**Phenyl glucuronide**

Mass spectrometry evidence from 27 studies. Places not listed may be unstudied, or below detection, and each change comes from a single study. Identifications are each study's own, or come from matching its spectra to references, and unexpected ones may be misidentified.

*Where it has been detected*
  blood serum (Mus musculus)	7 studies
  urine (Homo sapiens)	4 studies
  liver (Mus musculus)	4 studies
  blood plasma (Homo sapiens)	3 studies
  blood serum (Rattus norvegicus)	2 studies
  saliva (Homo sapiens)	1 study
  blood serum (Moschus berezovskii)	1 study
  blood plasma (Mus musculus)	1 study
  prostate (Mus musculus)	1 study
  fetal serum (Mus musculus)	1 study
  blood plasma (Ovis aries)	1 study
  blood plasma (Rattus norvegicus)	1 study
  urine (Rattus norvegicus)	1 study
  blood serum (Sus scrofa)	1 study
  heart (Sus scrofa)	1 study

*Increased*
  8 h time-restricted feeding (fasted overnight) vs ad libitum feeding (not fasted) [blood serum of 87-week-old female C57BL/6J mice]: 2.5× (n=7)

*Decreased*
  intratracheal LPS (8 h) vs saline [serum of male C57BL/6 mice]: 5.6× (n=5)
  high-fat high-sucrose diet vs low-fat low-sucrose diet [liver of C57BL/6 mice]: 8.1× (n=8)